TG 18:1_31:0

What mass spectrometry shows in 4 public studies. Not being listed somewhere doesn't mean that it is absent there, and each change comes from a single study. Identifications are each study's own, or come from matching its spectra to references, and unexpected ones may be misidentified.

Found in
blood serum (Homo sapiens)	1 study
blood plasma (Homo sapiens)	1 study
breast cancer cell lines (Homo sapiens)	1 study
EO771 cells (Mus musculus)	1 study

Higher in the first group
6 months after COVID-19 hospitalization vs healthy controls, in EDTA blood plasma of adults: 1.6-fold (n=28)